**Thiamine monophosphate**

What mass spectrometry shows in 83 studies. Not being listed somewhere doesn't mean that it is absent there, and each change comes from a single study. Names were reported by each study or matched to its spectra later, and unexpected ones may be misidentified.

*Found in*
• liver (Mus musculus): 14 studies
• feces (Mus musculus): 5 studies
• heart (Mus musculus): 4 studies
• blood serum (Mus musculus): 4 studies
• brain (Mus musculus): 3 studies
• cecal contents (Mus musculus): 2 studies
• blood plasma (Mus musculus): 2 studies
• quadriceps muscle (Mus musculus): 2 studies
• liver (Rattus norvegicus): 2 studies
• salivary gland (Aedes aegypti): 1 study
• cultured cells (Bacteria): 1 study
• milk (Bos grunniens): 1 study
• milk (Bos taurus): 1 study
• milk (Bubalus bubalis): 1 study
• milk (Camelus bactrianus): 1 study
• cultured cells (Candidatus Fonsibacter ubiquis): 1 study
• milk (Capra hircus): 1 study
• whole body (Drosophila melanogaster): 1 study
• head (Drosophila melanogaster): 1 study
• milk (Equus asinus): 1 study
• milk (Equus caballus): 1 study
• cultured cells (Euglena gracilis): 1 study
• feces (Felis catus): 1 study
• HONE-1 cells (Homo sapiens): 1 study
• H1792 cells (Homo sapiens): 1 study
• U2OS cells (Homo sapiens): 1 study
• THLE-2 cells (Homo sapiens): 1 study
• monocytes (Homo sapiens): 1 study
• Ramos cells (Homo sapiens): 1 study
• PC-3M cells (Homo sapiens): 1 study
• patient-derived xenograft tumor (Homo sapiens with Mus musculus): 1 study
• SCC13 cells (Homo sapiens): 1 study
• milk (Homo sapiens): 1 study
• glioblastoma xenograft (Homo sapiens with Mus musculus): 1 study
• ascending aorta (Homo sapiens): 1 study
• colorectum (Homo sapiens): 1 study
• THP-1 cells (Homo sapiens): 1 study
• cultured cells (Micromonas pusilla): 1 study
• medial prefrontal cortex (Mus musculus): 1 study
• tumor-associated macrophages (Mus musculus): 1 study
• colon (Mus musculus): 1 study
• gastrocnemius muscle (Mus musculus): 1 study
• left ventricle (Mus musculus): 1 study
• lung (Mus musculus): 1 study
• stomach (Mus musculus): 1 study
• epididymal white adipose tissue (Mus musculus): 1 study
• skeletal muscle (Mus musculus): 1 study
• visceral white adipose tissue (Mus musculus): 1 study
• embryonic stem cells (Mus musculus): 1 study
• prostate (Mus musculus): 1 study
• placenta (Mus musculus): 1 study
• cerebral cortex (Mus musculus): 1 study
• peritoneal macrophages (Mus musculus): 1 study
• bone marrow-derived macrophages (Mus musculus): 1 study
• striatum (Mus musculus): 1 study
• liver (Oncorhynchus mykiss): 1 study
• longissimus dorsi muscle (Ovis aries): 1 study
• milk (Ovis aries): 1 study
• cultured cells (Prochlorococcus marinus): 1 study
• cultured cells (Pseudomonas aeruginosa): 1 study
• colon (Rattus norvegicus): 1 study
• esophagus (Rattus norvegicus): 1 study
• left ventricle (Rattus norvegicus): 1 study
• cultured cells (Saccharomyces cerevisiae): 1 study
• intestine (Seriola dumerili): 1 study
• cultured cells (Streptomyces virginiae): 1 study
• heart (Sus scrofa): 1 study
• milk (Sus scrofa): 1 study
• cultured cells (Synechococcus sp.): 1 study
• cultured cells (microbial community): 1 study

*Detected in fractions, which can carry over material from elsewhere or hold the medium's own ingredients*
• cultured cells, culture medium (Enterococcus faecium): 1 study

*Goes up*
• myocardial ischemia-reperfusion (infarct border zone) vs sham — left ventricular myocardium of male C57BL/6J mice — quantified only in ischemia-reperfusion (n=8)
• 7 days after transplantation vs before transplantation, control-diet grafts — liver grafts of male Lewis rats used in orthotopic liver transplantation — 1.9× (n=6)
• M1 polarization with LPS ± IFN-γ (12 h) vs unpolarized — thioglycolate-elicited peritoneal macrophages of mice, adherence-purified in culture — 4.7× (n=6)
• M1 polarization with LPS ± IFN-γ (12 h) vs unpolarized, both after GABA — thioglycolate-elicited peritoneal macrophages of mice, adherence-purified in culture — 2.1× (n=6)
• RBP6 induction (day 2) vs uninduced — procyclic-form Trypanosoma brucei 29.13 cells carrying tetracycline-inducible RBP6 overexpression, grown in glucose-free SDM-80 — 2.9× (n=4)
• RBP6 induction (day 4) vs uninduced — procyclic-form Trypanosoma brucei 29.13 cells carrying tetracycline-inducible RBP6 overexpression, grown in glucose-free SDM-80 — 5.2× (n=4)
• RBP6 induction (day 6) vs uninduced — procyclic-form Trypanosoma brucei 29.13 cells carrying tetracycline-inducible RBP6 overexpression, grown in glucose-free SDM-80 — 4.2× (n=4)
• RBP6 induction (day 8) vs uninduced — procyclic-form Trypanosoma brucei 29.13 cells carrying tetracycline-inducible RBP6 overexpression, grown in glucose-free SDM-80 — 11× (n=3)

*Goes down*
• antibiotic treatment vs untreated — feces of female C57BL/6J mice — quantified only in control (n=8)
• unilateral ischemia-reperfusion vs sham surgery (day 10) — kidney of adult male C57BL/6 mice — 3.9× (n=4)
• KMT9α siRNA knockdown vs control siRNA (72 h) — human PC-3M prostate cancer cells — 1.5× (n=6)
• Hi-MYC vs wild type, both on control diet — dorsolateral prostate lobes of 24-week-old FVB mice — 1.6× (n=6)
• Hi-MYC vs wild type, both on high-fat diet — dorsolateral prostate lobes of 24-week-old FVB mice — 1.6× (n=6)
• high sugar diet (7 days) vs control diet, both refed with glucose — bodies (thorax and abdomen) of adult male Drosophila melanogaster (w1118CS) — 1.8× (n=5)